Root metabolites of peanut (Arachis hypogaea cv. Luhua 14) three days after relief from NaCl stress versus no salt

Peanut seedlings were exposed to NaCl in hydroponic Hoagland's solution for 4 days and then moved back to salt-free solution for 3 days; they are compared with seedlings never given salt. Roots were profiled by GC-MS after methoximation and silylation. The study reported that roots shed much of their accumulated sodium back into the solution during this recovery period.

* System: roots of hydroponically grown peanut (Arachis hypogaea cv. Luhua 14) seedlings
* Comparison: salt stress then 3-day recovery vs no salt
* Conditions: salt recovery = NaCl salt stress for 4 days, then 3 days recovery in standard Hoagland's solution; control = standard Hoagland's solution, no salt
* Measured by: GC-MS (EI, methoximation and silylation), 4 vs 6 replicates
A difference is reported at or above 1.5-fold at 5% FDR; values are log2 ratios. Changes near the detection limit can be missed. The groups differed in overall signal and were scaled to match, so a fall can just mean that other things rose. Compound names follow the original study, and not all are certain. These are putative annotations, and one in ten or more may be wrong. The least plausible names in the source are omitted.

Of 46 compounds compared, 4 were higher and 4 lower in “salt recovery” than in “control”.

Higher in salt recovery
Metabolite	Log2 ratio
Proline	+3.1
Glycerol 1-phosphate	+1.6
Allantoic acid	+1.2

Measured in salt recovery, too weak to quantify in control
Name	Replicates detected
Uridine	4/4

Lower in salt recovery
Name	Log2 ratio
Malic acid	-2.2
Phosphate	-1.4
Lactic acid	-1.1
Sucrose	-0.9

Proline remains 8.3-fold higher than in never-stressed roots three days after salt removal, alongside higher glycerol 1-phosphate and allantoic acid, and uridine was detected only in recovered roots. Malic acid, inorganic phosphate, lactic acid and sucrose are lower. Replicates are duplicate measurements of fewer biological samples.